Ovarian small molecules in goats from birth to six months (positive-ion LC-MS)

Whole ovaries were taken from female Jining Gray goats at birth and at two, four and six months of age. Their extracts were profiled by reverse-phase LC-MS in positive ion mode. This early-maturing breed reaches puberty at around two months, so the series covers the transition from the neonatal to the sexually mature ovary.

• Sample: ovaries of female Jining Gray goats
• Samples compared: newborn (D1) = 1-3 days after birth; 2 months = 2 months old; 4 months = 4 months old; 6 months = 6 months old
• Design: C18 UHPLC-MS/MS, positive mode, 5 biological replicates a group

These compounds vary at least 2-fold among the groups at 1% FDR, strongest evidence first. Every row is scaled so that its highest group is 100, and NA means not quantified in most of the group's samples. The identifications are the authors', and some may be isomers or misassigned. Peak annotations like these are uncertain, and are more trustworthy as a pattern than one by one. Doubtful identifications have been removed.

| Compound | newborn (D1) | 2 months | 4 months | 6 months |
| --- | --- | --- | --- | --- |
| Phenylacetylglycine | 5 | 31 | 100 | 65 |
| Hippuric acid | 5 | 43 | 100 | 46 |
| Cys-Gly | 100 | 12 | 11 | 16 |
| Ala-Lys | 100 | 24 | 10 | 13 |
| CAR 10:0 | 100 | 42 | 19 | 21 |
| Ala-Leu | 100 | 18 | 15 | 19 |
| N-Acetylornithine | 33 | 65 | 100 | 100 |
| Ala-Ile | 100 | 16 | 14 | 21 |
| Cystine | 21 | 100 | 65 | 15 |
| Hypotaurine | 100 | 49 | 35 | 25 |
| Glutathione | 100 | 25 | 20 | 54 |
| Cystathionine | 100 | 56 | 31 | 30 |
| Val-Phe | 100 | 21 | 17 | 32 |
| gamma-Glu-Cys | 100 | 81 | 31 | 72 |
| Gly-Tyr | 100 | 38 | 28 | 35 |
| PC O-18:1/2:0 | 100 | 73 | 30 | 56 |
| CAR 18:0 | 36 | 100 | 55 | 74 |
| gamma-Glu-Met | 33 | 37 | 34 | 100 |
| N-Acetyltryptophan | 30 | 47 | 100 | 60 |
| 5-Hydroxyindoleacetic acid | 96 | 100 | 91 | 47 |
| CAR 10:1 | 100 | 54 | 39 | 41 |
| Asp-Phe | 100 | 62 | 41 | 43 |
| Cysteine | 100 | 60 | 51 | 43 |
| CAR 16:0 | 66 | 100 | 42 | 57 |
| AMP | 92 | 47 | 100 | 98 |

Hippuric acid and phenylacetylglycine are lowest at birth and peak at four months. Both are glycine conjugates of gut microbial products and reach the ovary through the blood. Several short dipeptides, Cys-Gly, cystathionine, hypotaurine and glutathione are highest in the newborn ovary.